== Linoleoylglycine ==

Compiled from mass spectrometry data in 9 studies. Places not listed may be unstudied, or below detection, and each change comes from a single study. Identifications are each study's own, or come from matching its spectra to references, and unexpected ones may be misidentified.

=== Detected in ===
* feces (Homo sapiens) | 2 studies
* liver (Mus musculus) | 2 studies
* feces (Felis catus) | 1 study
* blood plasma (Homo sapiens) | 1 study
* blood serum (Homo sapiens) | 1 study
* cecal contents (Mus musculus) | 1 study
* cecal content (Rattus norvegicus) | 1 study
* blood serum (Sus scrofa) | 1 study

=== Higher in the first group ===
* feces of pet cats; alimentary small cell lymphoma vs healthy: 2.7× (n=11)